PE 36:3

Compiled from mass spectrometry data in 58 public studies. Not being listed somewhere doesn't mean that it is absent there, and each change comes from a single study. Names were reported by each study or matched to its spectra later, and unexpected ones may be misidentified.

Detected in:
- root (Arabidopsis thaliana); 2 studies
- blood plasma (Homo sapiens); 2 studies
- blood serum (Homo sapiens); 2 studies
- feces (Mus musculus); 2 studies
- liver (Mus musculus); 2 studies
- colon contents (Mus musculus); 2 studies
- blood serum (Mus musculus); 2 studies
- heart (Mus musculus); 2 studies
- jejunal mucosa (Anas platyrhynchos); 1 study
- whole body (Anopheles coluzzii with Plasmodium falciparum); 1 study
- shoot (Arabidopsis thaliana); 1 study
- seedling (Arabidopsis thaliana); 1 study
- wing (Bombyx mori); 1 study
- milk (Bos grunniens); 1 study
- milk (Bos taurus); 1 study
- milk (Bubalus bubalis); 1 study
- young adult (Caenorhabditis elegans); 1 study
- adult (Caenorhabditis elegans); 1 study
- milk (Camelus bactrianus); 1 study
- liver (Canis lupus familiaris); 1 study
- lung (Canis lupus familiaris); 1 study
- lung (Canis lupus familiaris with Toxocara canis); 1 study
- milk (Capra hircus); 1 study
- seed (Chenopodium album); 1 study
- seed (Chenopodium formosanum); 1 study
- seed (Chenopodium quinoa); 1 study
- head (Drosophila melanogaster); 1 study
- carcass (Drosophila melanogaster); 1 study
- gut (Drosophila melanogaster); 1 study
- milk (Equus asinus); 1 study
- milk (Equus caballus); 1 study
- fruit (Fragaria x ananassa); 1 study
- foreskin fibroblasts (Homo sapiens); 1 study
- iPSC-derived neural cells (Homo sapiens); 1 study
- MDA-MB-468 cells (Homo sapiens); 1 study
- skeletal muscle (Homo sapiens); 1 study
- heart left ventricle (Homo sapiens); 1 study
- neuroblastoma PDX-derived organoid cells (Homo sapiens); 1 study
- urine (Homo sapiens); 1 study
- breast milk (Homo sapiens); 1 study
- colorectal cancer organoids (Homo sapiens); 1 study
- milk (Homo sapiens); 1 study
- esophageal squamous cell carcinoma cells (Homo sapiens); 1 study
- OVCAR-8 cells (Homo sapiens); 1 study
- corpus callosum (Homo sapiens); 1 study
- promastigotes (Leishmania donovani); 1 study
- root (Medicago sativa); 1 study
- leaf (Medicago sativa); 1 study
- gastrocnemius muscle (Mus musculus); 1 study
- blood plasma (Mus musculus); 1 study
- C2C12 cells (Mus musculus); 1 study
- colon contents (Mus musculus with Toxoplasma gondii); 1 study
- kidney (Mus musculus); 1 study
- inner ear (Mus musculus); 1 study
- brown adipose tissue (Mus musculus); 1 study
- cerebral cortex (Mus musculus); 1 study
- alveolar macrophages (Mus musculus); 1 study
- ovary (Mytilus edulis); 1 study
- testis (Mytilus edulis); 1 study
- milk (Ovis aries); 1 study
- leaf (Solanum lycopersicum); 1 study
- fruit pericarp (Solanum lycopersicum); 1 study
- blood serum (Sus scrofa); 1 study
- milk (Sus scrofa); 1 study
- flower (Vitex negundo); 1 study
- stem (Vitex negundo); 1 study
- leaf (Vitex negundo); 1 study
- ocean water column (microbial community); 1 study

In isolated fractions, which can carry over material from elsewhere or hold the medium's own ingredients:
- hepatocytes, lipid droplets (Mus musculus); 1 study

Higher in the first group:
- intratracheal LPS (8 h) vs saline [serum of male C57BL/6 mice]: 4.2-fold (n=5)
- 100 ng/ml tunicamycin vs 0.01% DMSO mock, wild type [roots of 14-day-old Arabidopsis thaliana seedlings grown in vitro]: 1.5-fold (n=6)
- tunicamycin (100 ng/ml) vs DMSO, wild type [roots of 14-day-old Arabidopsis thaliana seedlings grown in vitro]: 1.9-fold (n=6)
- tunicamycin (100 ng/ml) vs DMSO, ire1a ire1b double mutant [roots of 14-day-old Arabidopsis thaliana seedlings grown in vitro]: 2.1-fold (n=6)
- tunicamycin (100 ng/ml) vs DMSO, IRE1A-complemented double mutant [roots of 14-day-old Arabidopsis thaliana seedlings grown in vitro]: 1.7-fold (n=6)
- tunicamycin (100 ng/ml) vs DMSO, ire1a ire1b double mutant [shoots of 14-day-old Arabidopsis thaliana seedlings grown in vitro]: 1.9-fold (n=6)

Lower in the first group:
- control purified diet vs chow [feces of mice]: 10-fold (n=5)

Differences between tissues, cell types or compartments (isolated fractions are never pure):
- ovary vs testis [Mytilus edulis]: 6.5-fold lower (n=43)